**4-Hydroxycinnamoylagmatine**

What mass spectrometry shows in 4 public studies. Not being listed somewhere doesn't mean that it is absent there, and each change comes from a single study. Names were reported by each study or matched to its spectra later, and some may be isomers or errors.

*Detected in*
  bud (Lycium barbarum) [1 study]
  shoot (Secale cereale) [1 study]
  leaf (Triticum aestivum) [1 study]
  leaf (Triticum aestivum with Zymoseptoria tritici) [1 study]

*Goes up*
  Fusarium graminearum co-culture 24 h vs 0 h [anthers of Triticum aestivum plants at flowering]: 24× (n=3)
  Zymoseptoria tritici inoculated vs mock-inoculated, 3 days after inoculation [third leaves of Triticum aestivum cv. Alixan plants]: 4.4× (n=9)
  Zymoseptoria tritici inoculated vs mock-inoculated, 13 days after inoculation [third leaves of Triticum aestivum cv. Alixan plants]: 2× (n=9)